== Metabolites detected in gut contents and feces of the Chinese giant salamander (Andrias davidianus), positive-ion LC-MS ==

Gut contents and feces were collected from Chinese giant salamanders of different ages and extracted with cold methanol, acetonitrile and water. The extracts were analysed by reverse-phase liquid chromatography–mass spectrometry in positive-ion mode, with compounds annotated by accurate mass and fragmentation matched against spectral libraries. This page lists the compounds reported across all animals together.

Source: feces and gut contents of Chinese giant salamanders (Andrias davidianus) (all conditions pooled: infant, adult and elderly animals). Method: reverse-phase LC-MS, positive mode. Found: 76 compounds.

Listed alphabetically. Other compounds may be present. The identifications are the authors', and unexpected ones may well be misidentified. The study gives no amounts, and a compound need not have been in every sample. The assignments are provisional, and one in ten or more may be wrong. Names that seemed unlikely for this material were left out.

• 1-Methylhistamine
• 4-Hydroxyproline
• 5b-Cyprinol sulfate
• Ala-Leu
• Ala-Met
• Ala-Tyr
• Alanine
• Arg-Leu
• Asn-Leu
• Asn-Pro
• Asparagine
• Aspartic acid
• Carnitine
• Cholest-4-en-3-one
• Cholestanol
• Citrulline
• Cytidine
• Deoxycarnitine
• Docosapentaenoic acid
• Glutamic acid
• Gly-Ile
• Gly-Val
• Guanine
• Ile-Leu
• Imidazolepropionic acid
• Isoleucine
• Leu-Ile
• Leu-Leu
• Leu-Pro
• Methionine sulfoxide
• Methylimidazoleacetic acid
• N-Acetylgalactosamine
• N-Acetylputrescine
• N6-Acetyllysine
• Nicotinamide
• Nicotinic acid
• Oleic acid
• Palmitoleic acid
• Palmitoylethanolamide
• Pantothenic acid
• Phe-Glu
• Phe-Ile
• Phe-Leu
• Phe-Phe
• Phe-Val
• Pipecolic acid
• Pro-Ala
• Pro-Leu
• Pro-Pro
• Pro-Val
• Pyroglutamic acid
• Riboflavin
• Ser-Leu
• Spermidine
• Sphingosine
• Stearoyl ethanolamide
• Thiamine
• Thr-Met
• Thr-Val
• Thymine
• Trimethylamine N-oxide
• Trp-Ile
• Trp-Leu
• Tyr-Leu
• Tyr-Pro
• Urocanic acid
• Val-Arg
• Val-Ile
• Val-Leu
• Val-Met
• Val-Phe
• Val-Pro
• Val-Thr
• Val-Trp
• Val-Val
• Valine

5b-Cyprinol sulfate is a bile alcohol sulfate of the kind that amphibians and fish use as bile salts, in place of the bile acids typical of mammals. Microbial products such as imidazolepropionic acid and N-acetylputrescine are also named. Many entries are leucine- or isoleucine-containing dipeptides whose exact isomer cannot be assigned by mass alone.